Short-chain fatty acids in serum of tumour-bearing mice given vehicle by gavage

Mice carrying tumours in a clear cell renal cell carcinoma model received vehicle by oral gavage. Serum was taken by cardiac puncture at the end of the study and analysed with a targeted panel of seven short-chain fatty acids. These mice are the controls for animals gavaged with a Lachnospiraceae bacterium.

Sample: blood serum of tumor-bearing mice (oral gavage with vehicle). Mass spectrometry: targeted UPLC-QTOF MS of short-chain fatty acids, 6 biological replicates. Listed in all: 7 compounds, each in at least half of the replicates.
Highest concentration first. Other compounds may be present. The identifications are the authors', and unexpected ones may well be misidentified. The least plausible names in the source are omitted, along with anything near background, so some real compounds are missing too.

  Acetic acid
  Propionic acid
  Butyric acid
  Isobutyric acid
  Isovaleric acid
  Caproic acid
  Valeric acid

Acetic acid dominates the panel. Propionic and butyric acids are a distant second and third.